# 7,8-Diaminononanoic acid

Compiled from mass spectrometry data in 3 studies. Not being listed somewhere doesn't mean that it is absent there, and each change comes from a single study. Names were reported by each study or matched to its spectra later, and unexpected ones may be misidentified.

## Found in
cultured cells (Escherichia coli)	1 study
cultured cells (Klebsiella pneumoniae)	1 study
cultured cells (Streptomyces coelicolor)	1 study